# Metformin versus untreated human HepG2 liver cancer cells in glucose-free medium, 6 h

HepG2 hepatocellular carcinoma cells in glucose-free DMEM were given 2.5 mM metformin or left untreated, and intracellular metabolites were profiled by GC-MS after 6 h. Removing glucose lets effects of metformin that do not rely on glucose metabolism be examined. Metformin is an antidiabetic biguanide that inhibits mitochondrial complex I.

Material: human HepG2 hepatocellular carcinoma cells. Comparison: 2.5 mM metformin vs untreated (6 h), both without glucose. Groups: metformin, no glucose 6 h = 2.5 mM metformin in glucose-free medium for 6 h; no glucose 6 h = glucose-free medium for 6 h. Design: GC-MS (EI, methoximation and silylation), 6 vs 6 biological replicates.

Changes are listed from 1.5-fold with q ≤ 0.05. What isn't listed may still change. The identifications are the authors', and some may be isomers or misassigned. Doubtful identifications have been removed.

Of 30 compounds compared, 1 was higher and none lower in “metformin, no glucose 6 h” than in “no glucose 6 h”.

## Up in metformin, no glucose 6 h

| molecule | fold | consistent replicates | q |
| --- | --- | --- | --- |
| Hypoxanthine | 4.8x | 6/6 | 0.01 |

Hypoxanthine is higher in metformin-treated cells.